== HILIC LC-MS/MS metabolite profile of rumen contents from Small Tail Han lambs fed a basal diet ==

Rumen contents, a mix of digesta and fluid, were collected from male Small Tail Han crossbred lambs after 52 days on a basal diet with no essential oil. These lambs served as the controls in a trial of Zanthoxylum bungeanum essential oil as a feed additive. Polar and lipid metabolites were separated by hydrophilic interaction chromatography and identified by tandem mass spectrometry against a spectral library.

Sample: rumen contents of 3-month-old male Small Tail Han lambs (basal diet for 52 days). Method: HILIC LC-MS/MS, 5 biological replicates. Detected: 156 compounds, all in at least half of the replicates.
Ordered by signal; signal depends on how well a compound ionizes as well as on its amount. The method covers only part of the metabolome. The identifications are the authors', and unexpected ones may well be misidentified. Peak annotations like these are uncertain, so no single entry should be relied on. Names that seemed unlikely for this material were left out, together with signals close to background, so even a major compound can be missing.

  Stearic acid
  Hydrocinnamic acid
  Vaccenic acid
  Adenine
  Choline
  Valeric acid
  Hypoxanthine
  Linoleic acid
  Deoxyadenosine
  Adenosine
  5-Aminopentanoic acid
  Indole-3-carboxylic acid
  Creatine
  Histamine
  Valine
  Deoxyinosine
  Uridine
  GABA
  Indole-3-carboxaldehyde
  Tricin
  Xylose
  Thymidine
  Pentadecanoic acid
  Deoxyuridine
  Ferulic acid
  Guanine
  Trigonelline
  Myristic acid
  Nicotinic acid
  15-Methylpalmitic acid
  alpha-Linolenic acid
  9,10-DiHOME
  N-Acetylcadaverine
  Histidine
  Stachydrine
  Pyruvic acid
  Behenic acid
  3-Methyl-2-oxovaleric acid
  Cytosine
  Carnitine
  9-HODE
  PC 18:0_18:1
  Leu-Val
  Thiamine
  N-Carbamoylputrescine
  N-Acetylputrescine
  PE 16:0_18:2
  3-(3-Hydroxyphenyl)propanoic acid
  Azelaic acid
  Pyridoxal
  Arginine
  N6-Acetyllysine
  Tryptamine
  Palmitoleic acid
  Ketoleucine
  Leu-Ile
  Pipecolic acid
  LPC 18:2
  Creatinine
  Inosine
  Citric acid
  LPE 18:1
  Lysine
  Pyridoxine
  Indole-3-propionic acid
  Phenylalanine
  Glyceric acid
  Val-Val
  Malic acid
  Indole-3-acetic acid
  Proline
  Pyrophosphate
  Malonic acid
  4-Hydroxycinnamic acid
  2-Oxobutanoic acid
  2-Hydroxy-3-methylbutyric acid
  Ala-Pro
  myo-Inositol
  Maltose
  LPE 18:2
  Phe-Pro
  Cellobiose
  N-Acetylglutamic acid
  CAR 2:0
  Genistein
  Caprylic acid
  Ala-Val
  N-Acetylornithine
  Pyropheophorbide a
  Phenyllactic acid
  Stigmasterol
  Ile-Phe
  Leu-Gly
  3-Hydroxybutyric acid
  Arachidonic acid
  Indolelactic acid
  Ala-Arg
  Glutaric acid
  LPE 15:0
  Deoxyguanosine
  PE 15:0_16:0
  PE P-16:0/16:0
  Tyrosine
  3-Hydroxyisovaleric acid
  Lys-Ala
  Palmitamide
  Methionine
  Deoxycholic acid
  Leu-Thr
  Deoxycytidine
  Dihydrouracil
  Urocanic acid
  Val-Phe
  Val-Pro
  Asp-Leu
  LPE 18:0
  Glucuronic acid
  5'-Methylthioadenosine
  Pro-Ala
  LPC 18:1
  Quinic acid
  2-Hydroxyisobutyric acid
  Tryptophan
  Arg-Val
  Uric acid
  Pro-Pro
  Gly-Ile
  Asp-Val
  Pro-Gly
  Pyroglutamic acid
  Riboflavin
  Kynurenic acid
  Cyclo(Leu-Pro)
  UMP
  CMP
  Lys-Gly
  Sphinganine
  Phytosphingosine
  CAR 4:0
  LPE 18:3
  LPE 16:0
  Asp-Arg
  Gly-Phe
  dTMP
  Citrulline
  3'-AMP
  CAR 3:0
  PE P-18:1_18:1
  LPC 16:0
  Glycerophosphocholine
  LPC 16:1
  Formononetin
  SM 18:1;O2/16:0
  Ile-Ala
  dAMP | seen in 3 of 5
  CAR 18:1

Stearic and vaccenic acids are both prominent. Vaccenic acid is a well-known intermediate of microbial biohydrogenation of linoleic and linolenic acids in the rumen. Hydrocinnamic acid, nucleobases such as adenine and hypoxanthine, and plant-derived compounds such as tricin, ferulic acid, trigonelline and stachydrine are also detected, reflecting both microbial fermentation and feed constituents.